# DG 16:0_18:2

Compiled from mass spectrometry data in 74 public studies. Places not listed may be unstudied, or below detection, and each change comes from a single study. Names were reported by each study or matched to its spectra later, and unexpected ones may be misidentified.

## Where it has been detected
blood plasma (Homo sapiens); 10 studies
liver (Mus musculus); 7 studies
blood serum (Homo sapiens); 3 studies
blood serum (Mus musculus); 3 studies
heart (Mus musculus); 3 studies
root (Arabidopsis thaliana); 2 studies
shoot (Arabidopsis thaliana); 2 studies
colon contents (Mus musculus); 2 studies
feces (Mus musculus); 2 studies
seed (Arabidopsis thaliana); 1 study
wing (Bombyx mori); 1 study
feces (Bos taurus); 1 study
rectal contents (Bos taurus); 1 study
lung (Canis lupus familiaris); 1 study
lung (Canis lupus familiaris with Toxocara canis); 1 study
seed (Coffea arabica); 1 study
whole body (Drosophila melanogaster); 1 study
Huh7 cells (Homo sapiens); 1 study
HEK293T cells (Homo sapiens); 1 study
iPSC-derived brain organoids (Homo sapiens); 1 study
colorectal tumor (Homo sapiens); 1 study
HEC-1-B cells (Homo sapiens); 1 study
breast milk (Homo sapiens); 1 study
tear fluid (Homo sapiens); 1 study
N/TERT-1 cells (Homo sapiens); 1 study
bronchial epithelial lining fluid (Homo sapiens); 1 study
sputum (Homo sapiens); 1 study
saliva (Homo sapiens); 1 study
feces (Homo sapiens); 1 study
meningioma (Homo sapiens); 1 study
OVCAR-8 cells (Homo sapiens); 1 study
breast cancer cell lines (Homo sapiens); 1 study
root (Medicago sativa); 1 study
seed (Medicago truncatula); 1 study
gastrocnemius muscle (Mus musculus); 1 study
jejunal contents (Mus musculus); 1 study
ileal contents (Mus musculus); 1 study
feces (Mus musculus with Romboutsia ilealis); 1 study
EO771 cells (Mus musculus); 1 study
skin wound (Mus musculus); 1 study
tear fluid (Mus musculus); 1 study
colon (Mus musculus); 1 study
milk (Mus musculus); 1 study
colon contents (Mus musculus with Toxoplasma gondii); 1 study
blood plasma (Mus musculus); 1 study
brain (Mus musculus); 1 study
epididymal white adipose tissue (Mus musculus); 1 study
skeletal muscle (Mus musculus); 1 study
visceral white adipose tissue (Mus musculus); 1 study
embryonic stem cells (Mus musculus); 1 study
kidney (Mus musculus); 1 study
cerebral cortex (Mus musculus); 1 study
leaf (Nicotiana tabacum); 1 study
skeletal muscle satellite cells (Ovis aries); 1 study
feces (Rattus norvegicus); 1 study
backfat (Sus scrofa); 1 study
liver (Sus scrofa); 1 study
pupa (Telenomus remus); 1 study
fruiting body (Tremella fuciformis); 1 study
anther (Triticum aestivum); 1 study
berry (Vitis vinifera); 1 study

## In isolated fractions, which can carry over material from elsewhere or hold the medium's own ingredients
Huh7 cells, Golgi apparatus (Homo sapiens); 1 study

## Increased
backfat of finishing pigs; 30% DDGS diet vs control diet: 1.7-fold (n=6)
human EDTA blood plasma from adults in HLA-identical sibling stem cell transplant pairs; transplant recipients without GVHD (day 90) vs healthy sibling donors: 1.6-fold (n=30)
human EDTA blood plasma from adults in HLA-identical sibling stem cell transplant pairs; transplant recipients at acute GVHD onset vs healthy sibling donors: 1.6-fold (n=26)
liver of mice; methionine-choline deficient diet vs control diet: 1.5-fold (n=6)
bodies (thorax and abdomen) of adult male Drosophila melanogaster (w1118CS); refed with glucose (1 h) vs fasted, on control diet: 1.8-fold (n=5)
bodies (thorax and abdomen) of adult male Drosophila melanogaster (w1118CS); high sugar diet (7 days) vs control diet, both fasted: 2.5-fold (n=5)
bodies (thorax and abdomen) of adult male Drosophila melanogaster (w1118CS); high sugar diet (7 days) vs control diet, both refed with glucose: 1.5-fold (n=5)

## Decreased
anthers of wheat (Triticum aestivum); Zadoks stage 65 vs stage 60: 1.8-fold (n=6)
mouse EO771 breast cancer cells; palmitoleic acid (5 µM, 2 days) vs DMSO: 2.1-fold (n=3)
epididymal white adipose tissue of adult male C57BL/6J mice; high-fat diet vs standard diet, wild type: 1.6-fold (n=5)
colonic feces of Sprague-Dawley rats; podophyllotoxin vs control: 3.3-fold (n=7)
liver of adult male C57BL/6J mice; high-fat diet vs standard diet, wild type: 1.6-fold (n=5)
skeletal muscle of adult male C57BL/6J mice; high-fat diet vs standard diet, wild type: 2-fold (n=5)
skeletal muscle of adult male C57BL/6J mice; high-fat diet vs standard diet, NQO1 transgenic: 2.1-fold (n=5)
human tear fluid collected on Schirmer strips; dry eye disease vs healthy: 1.5-fold (n=3)
visceral white adipose tissue of adult male C57BL/6J mice; high-fat diet vs standard diet, NQO1 transgenic: 1.9-fold (n=5)

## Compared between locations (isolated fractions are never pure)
Mus musculus; colonic vs duodenal contents, control mice: 6-fold higher (n=6)